## Small molecules in soybean (Glycine max) leaves three days after ethephon spray versus water

One-month-old soybean plants (cultivar Daewon) were sprayed on the leaves with 5 mM ethephon, a compound that breaks down in plant tissue to release the gaseous hormone ethylene, or with water, and kept in sealed chambers for 72 hours before the leaves were harvested. Ethylene regulates senescence, fruit ripening and defence responses. Leaf extracts were profiled by reverse-phase liquid chromatography–mass spectrometry in positive ion mode, with compounds annotated by library matching.

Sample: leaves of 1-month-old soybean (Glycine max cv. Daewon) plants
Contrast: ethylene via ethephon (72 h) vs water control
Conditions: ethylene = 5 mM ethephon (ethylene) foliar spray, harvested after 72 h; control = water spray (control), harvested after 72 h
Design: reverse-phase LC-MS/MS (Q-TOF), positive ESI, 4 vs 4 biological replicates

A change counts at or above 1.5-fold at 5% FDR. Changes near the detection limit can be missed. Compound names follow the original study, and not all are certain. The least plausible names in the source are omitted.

Of 11 compounds compared, 8 were higher and 1 lower in “ethylene” than in “control”.

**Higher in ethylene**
Molecule	Fold	Replicates agreeing
Arginine	10x	4/4
6''-O-Malonyldaidzin	10x	4/4
6''-Malonylgenistin	5.4x	4/4
Soyacerebroside I	4.2x	4/4
Daidzein	3.3x	4/4
Formononetin	2.8x	4/4
13-OxoODE	1.8x	4/4
Phenylalanine	1.7x	4/4

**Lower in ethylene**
Name	Fold	Replicates agreeing
DGDG 18:3_18:3	2.3x	4/4

Several isoflavonoids rise together after ethephon treatment: the malonylated glucosides of daidzein and genistein, the aglycone daidzein and formononetin, pointing to activation of the isoflavonoid branch of phenylpropanoid metabolism. Arginine shows the largest increase, while the chloroplast galactolipid DGDG 18:3_18:3 falls. Annotations come from an untargeted library search, so individual names should be treated as tentative.